## Lipids of cultured Hu sheep skeletal muscle satellite cells before insulin induction (positive-ion LC-MS)

Muscle satellite cells from the longissimus dorsi of 1-day-old Hu sheep were isolated and grown in culture. These cells are myogenic stem cells that can also be steered toward an adipogenic fate. Here they were sampled before insulin induction. Lipids were extracted with methyl tert-butyl ether and analysed by reversed-phase LC-MS in positive-ion mode, which favours choline lipids, glycerides, plasmalogens and acylcarnitines.

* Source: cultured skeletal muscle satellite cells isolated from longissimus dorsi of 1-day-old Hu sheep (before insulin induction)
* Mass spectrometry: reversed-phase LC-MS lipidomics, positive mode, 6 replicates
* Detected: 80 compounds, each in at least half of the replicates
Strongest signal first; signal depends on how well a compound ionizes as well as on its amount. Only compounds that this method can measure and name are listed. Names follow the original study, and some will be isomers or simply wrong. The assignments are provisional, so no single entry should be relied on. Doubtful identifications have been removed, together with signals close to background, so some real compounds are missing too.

* PC 34:1
* PC 32:0
* SM 34:1;O2
* PC 38:4
* PC 36:1
* TG 16:0_18:1_18:1
* SPB 18:0;O2
* TG 16:0_18:0_18:1
* TG 18:0_18:1_18:1
* PE 18:0_20:4
* TG 16:0_16:0_18:1
* TG 16:0_16:1_18:1
* TG 18:0_18:0_18:1
* TG 18:1_18:1_18:1
* PE P-18:1_22:5
* PC 34:3
* TG 16:1_18:1_18:1
* PC 36:3
* PE P-18:1_22:6
* PE P-16:0_20:4
* TG 18:1_18:1_18:2
* TG 14:0_16:0_18:1
* PE P-18:1_22:4
* DG 16:0_18:1
* TG 16:0_18:1_20:4
* PC 16:0_20:5
* DG 18:0_20:4
* DG 18:1_18:1
* TG 16:0_16:0_18:0
* TG 16:1_18:1_18:2
* TG 16:0_16:0_16:0
* PE P-18:0_22:4
* PE P-16:0_22:4
* PC 16:1_18:1
* TG 14:0_16:1_18:1
* TG 16:0_18:0_18:0
* TG 14:0_16:0_16:1
* PE P-18:1_16:0
* PE P-16:0_20:5
* TG 14:0_16:0_16:0
* PC 34:2
* PC 18:0_22:6
* PE P-18:0_20:5
* PC 40:4
* DG 16:0_18:2
* DG 16:0_16:0
* DG 16:0_18:0
* SM 34:2;O2
* PE P-18:1_18:1
* PE P-18:1_18:2
* PC 36:5
* DG 18:1_18:2
* PI 18:0_22:4
* PC 40:5
* PE 18:1_22:6
* PE P-18:0_18:1
* DG 16:0_20:4
* PE P-18:0_22:5
* CAR 18:1
* Cer 18:0;O2/16:0
* PI 40:5
* PS 18:0_22:5
* SM 42:2;O2
* CAR 16:0
* Cer 34:1;O2
* LPC 20:3
* CAR 18:0
* PE P-18:0_16:0
* Cer 18:0;O2/18:0
* Cer 18:1;O2/24:1
* PC O-32:0
* PE P-16:0_16:0
* Coenzyme Q9
* PE P-18:1_22:1
* PE P-16:0_20:3
* PE P-16:0_16:1
* CAR 14:0
* CAR 18:2
* PS 18:0_22:4
* PC O-34:0

PC 34:1, PC 32:0 and SM 34:1;O2 give by far the strongest signals. Triacylglycerols built mainly from palmitate, stearate and oleate are prominent, showing that neutral storage lipid is present even before induction. Plasmalogen PE with polyunsaturated chains, diacylglycerols, ceramides and long-chain acylcarnitines are also detected at lower intensity.